# Nicotianoside IIb

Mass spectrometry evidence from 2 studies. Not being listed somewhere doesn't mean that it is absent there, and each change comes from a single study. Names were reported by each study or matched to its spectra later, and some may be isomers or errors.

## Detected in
shoot (Nicotiana attenuata): 1 study
leaf (Nicotiana attenuata): 1 study
shoot (Nicotiana tabacum): 1 study

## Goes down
GGPPS silencing vs wild type — leaves of 42-day-old elongated Nicotiana attenuata plants — 9.5× (n=5)
UGT91T1 silencing vs wild type — leaves of 42-day-old elongated Nicotiana attenuata plants — 3.9× (n=5)